## Polar metabolites in Escherichia coli clinical isolate MS14385 after 2 h in RPMI 1640 medium

A bloodstream Escherichia coli isolate was grown overnight in rich broth and transferred to RPMI 1640 medium for two hours. The cells were quenched in cold buffer, washed and extracted. Derivatized polar metabolites were measured by targeted GC-MS/MS. This condition is the medium control against which serum exposure was compared.

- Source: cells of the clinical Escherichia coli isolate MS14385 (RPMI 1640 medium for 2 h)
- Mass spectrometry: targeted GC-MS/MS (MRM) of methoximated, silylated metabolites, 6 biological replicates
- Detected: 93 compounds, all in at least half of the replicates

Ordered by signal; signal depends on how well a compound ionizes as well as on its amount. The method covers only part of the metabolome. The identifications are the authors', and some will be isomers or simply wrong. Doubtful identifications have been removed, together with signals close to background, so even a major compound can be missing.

| compound | seen in |
| --- | --- |
| Phosphate | 6/6 |
| Succinic acid | 6/6 |
| Alanine | 6/6 |
| Trehalose | 6/6 |
| Isoleucine | 6/6 |
| Valine | 6/6 |
| Dimethylglycine | 6/6 |
| Leucine | 6/6 |
| Glutamic acid | 6/6 |
| Nicotinamide | 6/6 |
| Cytosine | 6/6 |
| Aspartic acid | 6/6 |
| Tyrosine | 6/6 |
| Glycerol 3-phosphate | 6/6 |
| Maltose | 6/6 |
| Glycine | 6/6 |
| Uracil | 6/6 |
| Proline | 6/6 |
| Phenylalanine | 6/6 |
| Glucose 6-phosphate | 6/6 |
| Lactic acid | 6/6 |
| Cysteine | 6/6 |
| Dihydroxyacetone phosphate | 6/6 |
| Adenine | 6/6 |
| Pantothenic acid | 6/6 |
| Xanthine | 5/6 |
| Palmitic acid | 6/6 |
| Ribose 5-phosphate | 6/6 |
| beta-Alanine | 6/6 |
| Uridine | 6/6 |
| Glycolic acid | 6/6 |
| Stearic acid | 6/6 |
| Serine | 6/6 |
| Glucose | 6/6 |
| Hypoxanthine | 6/6 |
| Fumaric acid | 6/6 |
| N-Acetylmannosamine | 6/6 |
| Glyceric acid | 6/6 |
| 2-Phosphoglyceric acid | 6/6 |
| Glycerol 2-phosphate | 6/6 |
| Nicotinic acid | 6/6 |
| Thymine | 6/6 |
| 2-Aminoadipic acid | 6/6 |
| Phosphoenolpyruvic acid | 6/6 |
| Threonine | 6/6 |
| Caproic acid | 6/6 |
| Citric acid | 6/6 |
| Myristic acid | 6/6 |
| Pyruvic acid | 6/6 |
| 2-Aminopimelic acid | 6/6 |
| Malic acid | 6/6 |
| Lauric acid | 6/6 |
| Mannitol | 6/6 |
| Mannose 6-phosphate | 6/6 |
| Ribose | 6/6 |
| Ethanolamine | 6/6 |
| Homocysteine | 6/6 |
| Fructose | 6/6 |
| Adenosine | 6/6 |
| Phenyllactic acid | 6/6 |
| Fructose 1-phosphate | 5/6 |
| Caprylic acid | 6/6 |
| 2-Oxoglutaric acid | 6/6 |
| Arginine | 6/6 |
| Sedoheptulose 7-phosphate | 5/6 |
| Phenylacetic acid | 6/6 |
| 4-Hydroxybenzoic acid | 6/6 |
| myo-Inositol | 6/6 |
| 2-Hydroxyglutaric acid | 6/6 |
| Dihydrouracil | 6/6 |
| 3-Hydroxybutyric acid | 6/6 |
| Palmitoleic acid | 6/6 |
| Cadaverine | 4/6 |
| Citramalic acid | 6/6 |
| Methionine | 6/6 |
| Inosine | 4/6 |
| Mesaconic acid | 6/6 |
| Glutaric acid | 6/6 |
| Guanine | 5/6 |
| Oleic acid | 6/6 |
| Acetylglycine | 6/6 |
| Arabinose | 6/6 |
| Thymidine | 6/6 |
| Lysine | 5/6 |
| N6-Acetyllysine | 5/6 |
| Heptadecanoic acid | 6/6 |
| 1-Hexadecanol | 6/6 |
| Erythritol | 6/6 |
| Homoserine | 6/6 |
| 4-Aminobenzoic acid | 6/6 |
| 2-Hydroxy-3-methylbutyric acid | 6/6 |
| Methylsuccinic acid | 6/6 |
| cis-Aconitic acid | 6/6 |

Phosphate, succinate and alanine rank highest, followed by trehalose and the branched-chain amino acids. Cytosine sits unusually high for a nucleobase in this isolate. Because compounds differ in detector response, the ranking is approximate.